Fatty acids in Candida auris lacking BCR1/GFC1, grown on glycerol versus glucose

A Candida auris strain lacking the C2H2 zinc finger transcription factor gene annotated BCR1 (called GFC1 in the study) was grown on agar with either glycerol (YPG) or glucose (YPD) as the carbon source. Total fatty acids were measured as methyl esters by targeted GC-MS/MS.

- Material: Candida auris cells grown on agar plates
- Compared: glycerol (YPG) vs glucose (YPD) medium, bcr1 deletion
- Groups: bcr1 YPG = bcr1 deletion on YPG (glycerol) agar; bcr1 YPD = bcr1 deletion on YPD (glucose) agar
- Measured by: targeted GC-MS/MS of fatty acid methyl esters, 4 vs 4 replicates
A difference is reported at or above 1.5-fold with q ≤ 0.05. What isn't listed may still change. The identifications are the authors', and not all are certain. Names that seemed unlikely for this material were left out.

Of 8 compounds compared, 4 were higher and 1 lower in “bcr1 YPG” than in “bcr1 YPD”.

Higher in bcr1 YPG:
Linoleic acid: 5.9x, 4/4 agree, q=4e-06; Oleic acid: 4x, 4/4 agree, q=8e-05; Palmitoleic acid: 2.1x, 4/4 agree, q=0.0004; Stearic acid: 1.6x, 4/4 agree, q=0.01.

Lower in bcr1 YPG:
Lauric acid: 1.7x, 4/4 agree, q=0.01.

Glycerol raises the unsaturated acids most: linoleic acid about sixfold and oleic acid about fourfold. Lauric acid falls on glycerol.